## Metabolites in the culture medium of Acinetobacter lwoffii grown alone for 18 hours (LC-MS, positive mode)

Acinetobacter lwoffii is an aerobic Gram-negative bacterium of skin and mucosal surfaces. It was grown alone for 18 hours in DMEM with 10% fetal bovine serum, the medium used for human cervical epithelial cells in a co-culture study. The cell-free supernatant was profiled by untargeted reverse-phase liquid chromatography–mass spectrometry.

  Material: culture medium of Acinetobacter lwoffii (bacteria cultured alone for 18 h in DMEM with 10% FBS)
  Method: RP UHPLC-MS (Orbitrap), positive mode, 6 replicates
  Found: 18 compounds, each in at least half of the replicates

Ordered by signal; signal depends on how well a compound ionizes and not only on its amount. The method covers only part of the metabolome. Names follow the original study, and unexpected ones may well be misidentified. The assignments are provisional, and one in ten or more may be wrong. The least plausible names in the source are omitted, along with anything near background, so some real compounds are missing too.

  Betaine
  Tryptophan
  Nicotinamide
  Valine
  Lysine
  Carnitine
  Proline
  Hypoxanthine
  LPE 16:0
  Histidine
  Arginine
  Folic acid
  Spermidine
  LPC 16:0
  Pyridoxamine
  Cyclo(Leu-Pro)
  Thymine
  LPC 18:2

The list is dominated by medium and serum components: betaine, tryptophan, nicotinamide, valine and lysine. Carnitine and lysophospholipids likely come from the serum.